**Metabolites annotated in adult male Drosophila melanogaster heads by negative-mode HILIC LC-MS**

Heads were dissected from adult male w1118 fruit flies aged 3 or 30 days. The flies had been starved for 6 hours and then fed uniformly 13C-labelled glucose for up to 24 hours. Each sample pooled the heads of many flies, and metabolites were annotated from MS/MS spectra. The page lists the annotated names only.

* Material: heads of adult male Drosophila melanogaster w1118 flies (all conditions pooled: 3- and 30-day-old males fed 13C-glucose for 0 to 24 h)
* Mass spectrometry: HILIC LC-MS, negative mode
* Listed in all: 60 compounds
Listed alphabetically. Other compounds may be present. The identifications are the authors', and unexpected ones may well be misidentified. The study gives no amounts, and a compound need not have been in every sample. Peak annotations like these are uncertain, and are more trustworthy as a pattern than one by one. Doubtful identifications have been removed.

* 2-Hydroxyglutaric acid
* 2-Oxoglutaric acid
* 4'-Phosphopantothenic acid
* 5'-Methylthioadenosine
* Adenosine
* ADP-ribose
* Alanine
* alpha-D-Glucose
* AMP
* Arginine
* Asparagine
* Aspartic acid
* CDP-ethanolamine
* Citrulline
* CMP
* FMN
* Fructose
* Glucose 6-phosphate
* Glutamic acid
* Glutathione
* Glycerol 3-phosphate
* Glycine
* GMP
* Guanosine
* Histidine
* Hypoxanthine
* IMP
* Inosine
* Kynurenic acid
* Lactic acid
* Leucine
* Linoleic acid
* Malic acid
* N-Acetylhistamine
* NAD+
* NADP+
* Oleic acid
* Orotic acid
* Palmitic acid
* Palmitoleic acid
* Pantothenic acid
* Phenylalanine
* Phosphoethanolamine
* Proline
* Pyroglutamic acid
* Pyruvic acid
* Riboflavin
* Ribulose 5-phosphate
* Serine
* Stearic acid
* Succinic acid
* Taurine
* Threonine
* Trehalose
* Trehalose 6-phosphate
* Tryptophan
* UDP-glucuronic acid
* UDP-N-acetylglucosamine
* Uridine
* Xanthine

Trehalose and trehalose 6-phosphate appear alongside glucose; trehalose is the main circulating sugar in insects. N-acetylhistamine and kynurenic acid point to histamine and tryptophan metabolism, both of which are active in the fly head and visual system.